Metabolites in abdomens of germ-free honey bee workers (Apis mellifera), positive-ion LC-MS

Worker honey bees were kept germ-free from emergence for five days, so that they lacked their usual gut microbiota, and their whole abdomens were profiled by untargeted reverse-phase LC-MS in positive-ion mode. The bee abdomen contains the fat body, which stores lipid and produces immune effectors, as well as the gut. These bees serve as the untreated reference for experiments on butyrate, a short-chain fatty acid made by gut bacteria.

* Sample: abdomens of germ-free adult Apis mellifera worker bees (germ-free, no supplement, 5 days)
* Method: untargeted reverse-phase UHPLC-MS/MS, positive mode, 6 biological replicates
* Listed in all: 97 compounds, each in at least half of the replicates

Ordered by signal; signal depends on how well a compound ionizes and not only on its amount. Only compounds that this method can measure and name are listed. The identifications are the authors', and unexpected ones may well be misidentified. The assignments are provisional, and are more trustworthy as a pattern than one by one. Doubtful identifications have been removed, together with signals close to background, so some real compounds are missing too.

rank,molecule
1,LPC 18:1
2,LPC 18:3
3,LPC 16:0
4,LPC 18:0
5,LPE 18:1
6,LPC 18:2
7,Proline
8,Glycerophosphocholine
9,LPE 18:3
10,LPE 18:0
11,Guanine
12,LPE 16:0
13,1-Methyladenosine
14,Hexose
15,LPE 18:2
16,Lysine
17,Riboflavin
18,N6-Acetyllysine
19,Glutamine
20,Valine
21,Spermidine
22,Kynurenic acid
23,Thr-Phe
24,Ile-Ile
25,Pantothenic acid
26,Thymidine
27,Thr-Leu
28,Adenine
29,Ser-Leu
30,Phe-Pro
31,Val-Leu
32,Ala-Leu
33,Pro-Thr
34,Uracil
35,Pro-Pro
36,Asp-Leu
37,Ile-Leu
38,gamma-Glu-Leu
39,Leu-Lys
40,Val-Val
41,Ile-Val
42,3-Ureidopropionic acid
43,Leu-Leu
44,Spermine
45,Sphingosine
46,Arg-Leu
47,Tyr-Pro
48,Ser-Val
49,Ile-Gln
50,Nicotinamide
51,Ile-Phe
52,N-Acetylarginine
53,N-Acetylhistamine
54,Phe-Val
55,DOPA
56,Pro-Trp
57,Leu-Thr
58,Val-Ile
59,CAR 4:0
60,Ile-Arg
61,Vaccenic acid
62,Val-Phe
63,5'-Methylthioadenosine
64,Asn-Leu
65,Threonine
66,Ala-Phe
67,Ile-Asn
68,Dopamine
69,Ile-Thr
70,Carnitine
71,Phe-Thr
72,Leu-Tyr
73,Cytidine
74,Asn-Phe
75,Leu-Trp
76,Phe-Lys
77,Phe-Ile
78,Ile-Trp
79,Arg-Phe
80,Leu-Met
81,Hydroxykynurenine
82,Ala-Trp
83,Phe-Gly
84,Asp-Phe
85,GMP
86,Asp-Trp
87,Lys-Trp
88,Xanthurenic acid
89,Ala-Lys
90,Ile-Tyr
91,Met-Pro
92,Isoxanthopterin
93,Phe-Phe
94,Phe-Tyr
95,Phe-Glu
96,AMP
97,Glycine

Lysophosphatidylcholines dominate the top of the list, led by LPC 18:1, with lysophosphatidylethanolamines and glycerophosphocholine also prominent, all products of phospholipid turnover. Proline, an amino acid that insects use heavily as a fuel, ranks among these lipids, above glycerophosphocholine and several lysophosphatidylethanolamines. Many dipeptides are detected, and some of these may reflect digestion of food in the gut, which is part of the sampled abdomen.